**Esculetin**

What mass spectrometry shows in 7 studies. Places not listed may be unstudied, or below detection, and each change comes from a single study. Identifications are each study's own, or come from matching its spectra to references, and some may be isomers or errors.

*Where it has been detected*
* leaf (Nicotiana tabacum with Bacillus velezensis)	1 study
* leaf (Nicotiana tabacum)	1 study
* root (Nicotiana tabacum)	1 study
* root (Peucedanum praeruptorum)	1 study
* stem (Peucedanum praeruptorum)	1 study
* grain (Triticum aestivum)	1 study
* leaf (Vitis vinifera)	1 study

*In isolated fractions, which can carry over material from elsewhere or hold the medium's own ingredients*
* root exudate, root exudates (Arabidopsis thaliana)	1 study

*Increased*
* esca scorched leaves vs healthy vines — leaves of field-grown Vitis vinifera 'Malvasia Fina' vines — 3.8× (n=6)
* esca scorched vs chlorotic leaves — leaves of field-grown Vitis vinifera 'Malvasia Fina' vines — 4.6× (n=6)

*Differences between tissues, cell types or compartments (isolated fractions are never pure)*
* root vs leaf, vegetative stage — Peucedanum praeruptorum — 49× higher (n=3)
* stem vs leaf, vegetative stage — Peucedanum praeruptorum — 11× higher (n=3)